== Xylem sap phenolics of poplar fed nitrate versus ammonium at 2 mM ==

Hybrid poplar (Populus × canescens, clone INRA 717-1B4) was grown in a greenhouse and supplied with nitrogen as either nitrate (KNO3) or ammonium (NH4Cl). After an eight-week pretreatment, the plants received 2 mM of their nitrogen source for three weeks. Sap rising from the cut stump under root pressure was then collected. This comparison asks how the form of nitrogen, at an intermediate supply, affects phenolic metabolites carried in the xylem.

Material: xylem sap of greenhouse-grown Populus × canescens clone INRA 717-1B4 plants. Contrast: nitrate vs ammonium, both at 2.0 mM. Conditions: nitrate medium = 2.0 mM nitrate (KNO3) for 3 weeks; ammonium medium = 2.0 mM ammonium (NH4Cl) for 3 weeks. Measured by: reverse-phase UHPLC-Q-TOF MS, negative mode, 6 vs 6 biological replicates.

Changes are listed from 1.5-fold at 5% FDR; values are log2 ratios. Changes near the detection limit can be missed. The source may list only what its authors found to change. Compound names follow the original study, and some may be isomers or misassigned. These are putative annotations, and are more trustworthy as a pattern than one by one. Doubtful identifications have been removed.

Of 36 compounds compared, none was higher and 3 lower in “nitrate medium” than in “ammonium medium”.

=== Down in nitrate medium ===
• Dihydroxybenzoic acid; -1.4, 6/6 agree
• Salicylic acid; -1.3, 6/6 agree
• Trichocarposide; -1.2, 6/6 agree

Three compounds are lower in sap of nitrate-fed plants at this supply level: a dihydroxybenzoic acid, salicylic acid and the salicinoid trichocarposide.